**Fructose 1-phosphate**

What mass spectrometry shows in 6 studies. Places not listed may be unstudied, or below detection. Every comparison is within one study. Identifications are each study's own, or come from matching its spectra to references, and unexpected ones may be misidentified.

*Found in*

* whole body (Anopheles coluzzii with Plasmodium falciparum)  1 study
* liver (Bos taurus)  1 study
* cultured cells (Escherichia coli)  1 study
* iPSC-derived neurons (Homo sapiens)  1 study
* Jurkat cells (Homo sapiens)  1 study
* MOLT-16 cells (Homo sapiens)  1 study
* leaf (Nicotiana tabacum)  1 study
* cultured cells (Staphylococcus aureus)  1 study
* cultured cells (Streptococcus pyogenes)  1 study

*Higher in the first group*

* cells of Streptococcus pyogenes strain HKU419 (M1T1); pooled human serum vs RPMI 1640 medium: 4.6-fold (n=6)
* cells of Streptococcus pyogenes strain PS003 (M77); pooled human serum vs RPMI 1640 medium: 6.4-fold (n=6)